# Metabolites detected in rat esophageal tissue by negative-mode LC-MS

Esophageal tissue was taken from male rats after four weeks in one of four groups: sham-operated controls, a surgical model of reflux esophagitis, and model rats given a low or high dose of Shunwei Jiangni Decoction. This is a traditional Chinese herbal formula adapted from Banxia Xiexin Decoction. Tissue extracts were profiled by untargeted reverse-phase liquid chromatography–mass spectrometry in negative ion mode. The list gives the metabolites identified across all animals together.

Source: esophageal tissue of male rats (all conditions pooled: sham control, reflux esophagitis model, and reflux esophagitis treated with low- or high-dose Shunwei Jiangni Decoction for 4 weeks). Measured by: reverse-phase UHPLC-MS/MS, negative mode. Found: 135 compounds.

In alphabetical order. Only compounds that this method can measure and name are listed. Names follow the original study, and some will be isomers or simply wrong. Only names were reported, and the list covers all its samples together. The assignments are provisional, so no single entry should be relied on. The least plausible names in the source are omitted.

- 13-HODE
- 2'-Deoxyinosine
- 2-Aminoadipic acid
- 2-Hydroxy-3-methylbutyric acid
- 2-Hydroxyglutaric acid
- 2-Oxoadipic acid
- 2-Oxobutanoic acid
- 2-Oxoglutaric acid
- 3-Hydroxy-3-methylglutaric acid
- 3-Hydroxyisovaleric acid
- 4-Pyridoxic acid
- 5-Hydroxyindoleacetic acid
- Aconitic acid
- ADP
- Ala-Phe
- Allantoin
- alpha-Tocopherol
- AMP
- Arachidonic acid
- Arginine
- Ascorbic acid
- Asn-Phe
- Asp-Ala
- Asp-Met
- Asp-Val
- Asparagine
- Carnosine
- Cholesterol sulfate
- Cholic acid
- Citric acid
- Citrulline
- CMP-N-acetylneuraminic acid
- Creatine
- dAMP
- Dehydroascorbic acid
- Deoxyguanosine
- Ethylmalonic acid
- FA 16:1
- FA 20:3
- FA 20:4
- FA 22:5
- FMN
- Fructose 1,6-bisphosphate
- Fructose 6-phosphate
- gamma-Glu-Val
- Gln-Leu
- Glu-Leu
- Glu-Tyr
- Glu-Val
- Glucosamine
- Glucose 1-phosphate
- Glucose 6-phosphate
- Glutamic acid
- Glutamine
- Glutaric acid
- Glutathione
- Glutathione disulfide
- Glyceric acid
- Glycerophosphoglycerol
- Glycine
- Glycolic acid
- Guanine
- Guanosine
- Hippuric acid
- Histidine
- Hydroxyphenyllactic acid
- IMP
- Indole-3-acetic acid
- Indole-3-propionic acid
- Indoxyl sulfate
- Inositol
- Isobutyric acid
- Isocitric acid
- Isovalerylglycine
- Ketoleucine
- Kynurenic acid
- Lactic acid
- LPA 18:1
- LPA 18:2
- LPC 16:0
- LPC 18:1
- LPE 16:0
- LPE 18:1
- LPE 18:2
- LPI 16:0
- LPI 18:0
- LPI 18:1
- LPI 20:4
- LPS 18:1
- Lysine
- Malic acid
- N-Acetylalanine
- N-Acetylaspartic acid
- N-Acetylglucosamine
- N-Acetylneuraminic acid
- Ophthalmic acid
- Ornithine
- p-Cresol sulfate
- Pantetheine
- Paraxanthine
- PC 16:0_18:2
- PE 18:0_22:6
- Pentadecanoic acid
- Phe-Thr
- Phe-Val
- Phenylacetylglycine
- Phenyllactic acid
- Phosphoenolpyruvic acid
- PI 18:0_20:4
- Proline
- Pyridoxal 5'-phosphate
- Pyridoxamine 5'-phosphate
- Pyrophosphate
- Pyruvic acid
- Ribose 1-phosphate
- Ribose 5-phosphate
- Ribulose 5-phosphate
- Serine
- Taurine
- Taurocholic acid
- Theophylline
- Thiamine monophosphate
- Threonine
- Thymidine
- Thymine
- Tyrosine
- UDP-N-acetylgalactosamine
- UMP
- Uric acid
- Uridine
- Urocanic acid
- Val-Val
- Xanthine
- Xanthosine
- Xylulose 5-phosphate

Negative mode picks up many acidic and phosphorylated intermediates, including glycolytic and pentose phosphate sugar phosphates, TCA cycle acids, nucleotides and lysophosphatidylinositols. Several gut microbial products such as indoxyl sulfate, p-cresol sulfate and indole-3-propionic acid also appear, along with the dietary methylxanthines paraxanthine and theophylline, which reach the tissue through the circulation. Because treated animals are pooled in, some identifications may come from the herbal formula.